**Lipid species in CHO-K1 cells grown without glutamine**

Chinese hamster ovary CHO-K1 cells were grown in suspension in medium lacking glutamine, an amino acid many cultured cells consume heavily as a carbon and nitrogen source. Cells were sampled during exponential growth and their lipids quantified per number of cells by direct-infusion shotgun mass spectrometry. The study examined how cell line and growth conditions shape CHO biomass composition.

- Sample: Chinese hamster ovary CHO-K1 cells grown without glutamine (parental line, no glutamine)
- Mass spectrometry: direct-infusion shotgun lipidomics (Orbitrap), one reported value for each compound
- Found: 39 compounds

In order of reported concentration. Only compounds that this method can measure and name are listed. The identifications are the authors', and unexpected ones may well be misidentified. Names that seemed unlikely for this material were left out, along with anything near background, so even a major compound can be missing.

| rank | compound |
| --- | --- |
| 1 | PC 18:1_18:1 |
| 2 | PC 16:0_18:1 |
| 3 | SM 18:1;O2/16:0 |
| 4 | PE 18:1_18:1 |
| 5 | SM 18:1;O2/22:0 |
| 6 | SM 18:1;O2/24:0 |
| 7 | PC 18:0_18:1 |
| 8 | PS 18:0_18:1 |
| 9 | SM 18:1;O2/20:0 |
| 10 | SM 18:1;O2/24:1 |
| 11 | PC 16:0_16:1 |
| 12 | PG 18:1_18:1 |
| 13 | PE 16:0_18:1 |
| 14 | PC 16:1_18:1 |
| 15 | PS 18:1_18:1 |
| 16 | PI 34:1 |
| 17 | PC O-34:1 |
| 18 | PC O-36:2 |
| 19 | PC 16:0_16:0 |
| 20 | PA 18:0_18:1 |
| 21 | DG 18:1_18:1 |
| 22 | PE 16:1_18:1 |
| 23 | SM 18:1;O2/16:1 |
| 24 | SM 18:1;O2/14:0 |
| 25 | PS 16:0_18:1 |
| 26 | PA 18:1_18:1 |
| 27 | DG 16:0_18:1 |
| 28 | PG 16:0_18:1 |
| 29 | PI 34:2 |
| 30 | PI 38:2 |
| 31 | DG 18:0_18:1 |
| 32 | LPE 18:1 |
| 33 | PA 16:0_18:1 |
| 34 | PE 16:0_16:1 |
| 35 | PG 18:0_18:1 |
| 36 | PA 16:0_16:0 |
| 37 | PE 16:0_16:0 |
| 38 | LPE 16:0 |
| 39 | PA 16:0_18:0 |

Dioleoyl phosphatidylcholine tops the list, followed by palmitoyl-oleoyl phosphatidylcholine, with sphingomyelins carrying 16:0 and 22:0 chains and dioleoyl phosphatidylethanolamine next. Phosphatidylserine 18:0_18:1 is the leading anionic phospholipid. Cholesterol and cardiolipin are not measured by this shotgun approach.